Title: Polar metabolites in shoots of hydroponically grown peanut (Arachis hypogaea cv. Luhua 14) seedlings

Peanut seedlings of cultivar Luhua 14 were grown hydroponically in standard Hoagland's solution without added salt. Whole shoots were snap-frozen, extracted in water–methanol–chloroform, derivatized by methoximation and silylation, and profiled by GC-MS. These untreated shoots served as the control in a salt-stress and recovery experiment.

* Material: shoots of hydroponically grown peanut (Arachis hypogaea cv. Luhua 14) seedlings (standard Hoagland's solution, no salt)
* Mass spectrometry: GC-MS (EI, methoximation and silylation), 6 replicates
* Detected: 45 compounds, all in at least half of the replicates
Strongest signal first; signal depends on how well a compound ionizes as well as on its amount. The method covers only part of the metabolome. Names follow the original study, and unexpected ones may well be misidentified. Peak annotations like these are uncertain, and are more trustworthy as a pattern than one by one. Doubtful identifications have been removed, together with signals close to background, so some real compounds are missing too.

1. Phosphate
2. Asparagine
3. Malic acid
4. Sucrose
5. Aspartic acid
6. Quinic acid
7. Ethanolamine
8. Glutamic acid
9. Serine
10. Glycerol
11. Citric acid | seen in 5 of 6
12. Shikimic acid
13. Alanine
14. Valine
15. Threonine
16. Succinic acid
17. Pyroglutamic acid
18. Lysine
19. Tryptophan
20. Isoleucine
21. Glycine
22. Adenosine
23. Urea
24. Glutamine
25. Glyceric acid
26. Ribose
27. GABA | seen in 3 of 6
28. Proline
29. Lactic acid
30. 4-Hydroxycinnamic acid | seen in 5 of 6
31. Sedoheptulose
32. Ornithine | seen in 4 of 6
33. Caffeic acid
34. Glycolic acid
35. Glucose 6-phosphate | seen in 5 of 6
36. Pyruvic acid | seen in 5 of 6
37. Methionine | seen in 5 of 6
38. Allantoic acid | seen in 3 of 6
39. Phosphoethanolamine
40. 2-Oxoglutaric acid
41. Maltose | seen in 4 of 6
42. Stearic acid
43. Uracil | seen in 5 of 6
44. Palmitic acid | seen in 5 of 6
45. 1-Aminocyclopropanecarboxylic acid | seen in 4 of 6

Inorganic phosphate, asparagine, malic acid and sucrose give the strongest signals; asparagine is a major form in which legumes move and store nitrogen. Shikimic acid, a precursor of aromatic amino acids and phenylpropanoids, and the related quinic acid are also prominent.